Phenol sulfate

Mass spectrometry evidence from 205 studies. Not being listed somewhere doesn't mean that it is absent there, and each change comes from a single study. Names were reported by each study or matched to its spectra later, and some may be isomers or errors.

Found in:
• blood serum (Mus musculus)	29 studies
• blood plasma (Homo sapiens)	25 studies
• blood serum (Homo sapiens)	20 studies
• feces (Homo sapiens)	20 studies
• feces (Mus musculus)	19 studies
• blood serum (Rattus norvegicus)	9 studies
• liver (Mus musculus)	7 studies
• blood plasma (Mus musculus)	7 studies
• urine (Homo sapiens)	5 studies
• cecal contents (Mus musculus)	4 studies
• saliva (Homo sapiens)	3 studies
• colon contents (Mus musculus)	3 studies
• blood serum (Sus scrofa)	3 studies
• rumen fluid (Bos taurus)	2 studies
• milk (Bos taurus)	2 studies
• blood serum (Gallus gallus)	2 studies
• nasal lavage fluid (Homo sapiens)	2 studies
• breast milk (Homo sapiens)	2 studies
• gastrocnemius muscle (Mus musculus)	2 studies
• quadriceps muscle (Mus musculus)	2 studies
• brain (Mus musculus)	2 studies
• blood serum (Ovis aries)	2 studies
• blood plasma (Sus scrofa)	2 studies
• liver (Bos grunniens)	1 study
• rectal contents (Bos taurus)	1 study
• blood serum (Bos taurus)	1 study
• jejunal contents (Bos taurus)	1 study
• blood plasma (Canis lupus familiaris)	1 study
• blood plasma (Capra hircus)	1 study
• blood serum (Capra hircus)	1 study
• blood serum (Felis catus)	1 study
• feces (Felis catus)	1 study
• cecum (Gallus gallus)	1 study
• cecal contents (Gallus gallus)	1 study
• colorectal tumor (Homo sapiens)	1 study
• bronchoalveolar lavage fluid (Homo sapiens with Mycoplasma pneumoniae)	1 study
• seminal plasma (Homo sapiens)	1 study
• bronchoalveolar lavage fluid (Homo sapiens)	1 study
• colostrum (Homo sapiens)	1 study
• blood (Homo sapiens)	1 study
• left atrial appendage (Homo sapiens)	1 study
• nasal mucosa (Homo sapiens)	1 study
• tear fluid (Homo sapiens)	1 study
• kidney (Homo sapiens)	1 study
• vitreous humor (Homo sapiens)	1 study
• bronchial epithelial lining fluid (Homo sapiens)	1 study
• sputum (Homo sapiens)	1 study
• skin (Homo sapiens)	1 study
• patient-derived xenograft tumor (Homo sapiens with Mus musculus)	1 study
• breast tumor (Homo sapiens)	1 study
• meconium (Homo sapiens)	1 study
• leukocytes (Homo sapiens)	1 study
• cerebrospinal fluid (Homo sapiens)	1 study
• cerebrospinal fluid (Homo sapiens with Trypanosoma brucei)	1 study
• blood plasma (Homo sapiens with Trypanosoma brucei)	1 study
• uterine fluid (Homo sapiens)	1 study
• pancreas (Homo sapiens)	1 study
• intestinal contents (Micropterus salmoides)	1 study
• feces (Mus musculus with Rhizopus microsporus)	1 study
• feces (Mus musculus with Limosilactobacillus fermentum)	1 study
• intestine (Mus musculus)	1 study
• intestinal contents (Mus musculus)	1 study
• colon (Mus musculus)	1 study
• lung (Mus musculus)	1 study
• colonic contents (Mus musculus)	1 study
• gut contents (Mus musculus)	1 study
• kidney (Mus musculus)	1 study
• epididymal white adipose tissue (Mus musculus)	1 study
• skeletal muscle (Mus musculus)	1 study
• visceral white adipose tissue (Mus musculus)	1 study
• prostate (Mus musculus)	1 study
• placenta (Mus musculus)	1 study
• fetal serum (Mus musculus)	1 study
• cerebral cortex (Mus musculus)	1 study
• heart (Mus musculus)	1 study
• articular cartilage (Mus musculus)	1 study
• rumen fluid (Ovis aries)	1 study
• cecal contents (Rattus norvegicus)	1 study
• esophagus (Rattus norvegicus)	1 study
• blood plasma (Rattus norvegicus)	1 study
• liver (Rattus norvegicus)	1 study
• colon (Rattus norvegicus)	1 study
• heart (Sus scrofa)	1 study
• feces (Trachemys scripta elegans)	1 study

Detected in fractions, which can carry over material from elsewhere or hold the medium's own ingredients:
• urine, extracellular vesicles (Homo sapiens)	1 study
• hepatocytes, culture medium (Homo sapiens)	1 study
• MSIE cells, culture medium (Mus musculus)	1 study

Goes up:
• 18-month-old vs 2-month-old [knee articular cartilage of wild-type male mice]: 2.7× (n=6)
• ketogenic diet vs control purified diet, at baseline (0 h) [blood serum of mice]: 3.2× (n=5)
• B. infantis YLGB-1496 low dose vs saline, both with experimental NEC [blood serum of 13-day-old neonatal mice]: 4.3× (n=4)
• chronic kidney disease vs healthy [human serum]: 4.4× (n=9)
• Charles River (hyperparasitemia-susceptible) vs Jackson (resistant) vendor mice [blood serum of 7-week-old female C57BL/6 mice]: 2.8× (n=6)
• end-stage renal disease vs healthy [blood serum of adults]: 8.1× (n=68)
• 8 h time-restricted feeding (fasted overnight) vs ad libitum feeding (not fasted) [blood serum of 87-week-old female C57BL/6J mice]: 2× (n=7)
• postnatal day 56 vs postnatal day 21, vehicle-treated [mid-brain segment including basal ganglia of C57BL/6 mice]: 2.2× (n=6)
• Ace2 knockout vs wild type [liver of C57BL/6J mice]: 4.3× (n=5)
• long-term P. acidilactici YH-15 vs none, both on high-fat diet [liver of rats]: 12× (n=3)
• lethal-dose etomidate vs control [right hepatic lobe of mice]: 2.1× (n=5)

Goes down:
• high-fat high-fructose diet vs basal diet (10 weeks) [blood plasma of male Sprague-Dawley rats]: 3.1× (n=6)
• high-fat diet vs low-fat diet [blood plasma of mice]: 3× (n=7)
• TDP-43 ALS model vs wild type [blood plasma of 12-week-old C57BL/6J mice]: 2.7× (n=8)
• acute GVHD onset vs no GVHD (day 90), allogeneic stem cell transplant recipients [human EDTA blood plasma from adults in HLA-identical sibling stem cell transplant pairs]: 4.9× (n=26)
• transplant recipients at acute GVHD onset vs healthy sibling donors [human EDTA blood plasma from adults in HLA-identical sibling stem cell transplant pairs]: 5.3× (n=26)
• control purified diet vs chow, at baseline (0 h) [blood serum of mice]: 7.8× (n=5)
• intratracheal LPS (8 h) vs saline [serum of male C57BL/6 mice]: 4.2× (n=5)
• high-fat diet vs standard diet, NQO1 transgenic [blood serum of adult male C57BL/6J mice]: 1.8× (n=5)
• broad-spectrum antibiotics vs untreated, both uninfected [blood serum of female C57BL/6 mice]: 6200× (n=6)
• high-fat diet vs standard diet, NQO1 transgenic [liver of adult male C57BL/6J mice]: 1.8× (n=5)
• high-fat high-sucrose diet vs low-fat low-sucrose diet [liver of C57BL/6 mice]: 3.8× (n=8)
• high-fat diet vs standard diet, NQO1 transgenic [skeletal muscle of adult male C57BL/6J mice]: 2.1× (n=5)
• chronic venous ulcer edge vs unwounded skin [skin biopsies from the lower leg of older human adults]: 1.9× (n=9)